# SM 38:1

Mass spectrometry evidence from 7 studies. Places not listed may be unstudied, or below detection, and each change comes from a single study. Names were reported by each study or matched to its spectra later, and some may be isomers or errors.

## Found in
* blood plasma (Homo sapiens); 2 studies
* blood serum (Homo sapiens); 1 study
* blood plasma (Mus musculus); 1 study
* CD8-positive T cells (Mus musculus); 1 study
* liver (Rattus norvegicus); 1 study

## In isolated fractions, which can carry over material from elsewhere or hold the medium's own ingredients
* brain, synaptic junctions (Mus musculus); 1 study

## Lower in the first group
* 24 h activation vs naive (0 h), in splenic CD8+ T cells from 8-week-old C57BL/6J mice, cultured in vitro: 1.6× (n=3)
* 48 h activation vs naive (0 h), in splenic CD8+ T cells from 8-week-old C57BL/6J mice, cultured in vitro: 6.5× (n=3)
* 96 h after activation vs naive (0 h), in splenic CD8+ T cells from 8-week-old C57BL/6J mice, cultured in vitro: 11× (n=3)